## Metabolites in calyx versus pericarp of ripe yellow Capsicum annuum fruits

The calyx, the leafy sepal whorl at the top of the pepper fruit, and the fruit wall (pericarp) were dissected from fruits at full ripeness, when the peel had turned yellow. Tissues were freeze-dried, extracted in aqueous methanol–acetonitrile and profiled by untargeted reverse-phase LC-MS with library-based naming. Capsaicinoids, the pungent alkaloids of pepper, are made inside the fruit in the placenta.

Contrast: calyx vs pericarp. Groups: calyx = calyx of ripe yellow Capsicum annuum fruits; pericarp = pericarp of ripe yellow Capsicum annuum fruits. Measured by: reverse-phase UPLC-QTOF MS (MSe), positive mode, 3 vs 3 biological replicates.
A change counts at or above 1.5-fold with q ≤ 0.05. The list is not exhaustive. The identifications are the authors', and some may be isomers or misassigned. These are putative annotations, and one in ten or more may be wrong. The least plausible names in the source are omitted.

Of 31 compounds tested, 8 were higher and 9 lower in “calyx” than in “pericarp”.

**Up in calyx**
Molecule,Factor
N-cis-Feruloyltyramine,82×
Biotin,49×
"9,10,13-TriHOME",22×
Apigenin,21×
Thr-Trp,10×
LPC 18:3,3.1×
LPE 18:3,2.1×
DG 18:2_18:3,2×

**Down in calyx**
Name,Factor
Arginine,23×
Nordihydrocapsaicin,11×
Homodihydrocapsaicin,9×
Dihydrocapsaicin,6.5×
Ala-Leu,5.2×
Phenylalanine,5×
Phe-Ile,2.2×
Leu-Leu,2×
LPC 18:1,2×

The calyx stands out for phenolic compounds, with N-cis-feruloyltyramine, a hydroxycinnamic acid amide, and the flavone apigenin both far higher than in the pericarp. Capsaicinoids (nordihydrocapsaicin, homodihydrocapsaicin, dihydrocapsaicin) are lower in the calyx, as are arginine, phenylalanine and several dipeptides. Names are putative matches from an untargeted survey.